## PC O-32:2

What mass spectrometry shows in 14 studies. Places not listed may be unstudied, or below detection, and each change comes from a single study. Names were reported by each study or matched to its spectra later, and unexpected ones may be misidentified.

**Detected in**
Huh7 cells (Homo sapiens)	1 study
neuroblastoma PDX-derived organoid cells (Homo sapiens)	1 study
DLD-1 cells (Homo sapiens)	1 study
colorectal cancer organoids (Homo sapiens)	1 study
blood serum (Homo sapiens)	1 study
esophageal squamous cell carcinoma cells (Homo sapiens)	1 study
blood plasma (Homo sapiens)	1 study
corpus callosum (Homo sapiens)	1 study
blood plasma (Macaca fascicularis with Plasmodium knowlesi)	1 study
bone marrow plasma (Macaca fascicularis with Plasmodium knowlesi)	1 study
blood plasma (Macaca mulatta with Plasmodium knowlesi)	1 study
gastrocnemius muscle (Mus musculus)	1 study
renal proximal tubule cells (Mus musculus)	1 study
alveolar macrophages (Mus musculus)	1 study
blood plasma (Rattus norvegicus)	1 study

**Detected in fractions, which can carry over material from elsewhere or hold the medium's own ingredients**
bone marrow, blood plasma (Macaca mulatta with Plasmodium knowlesi)	1 study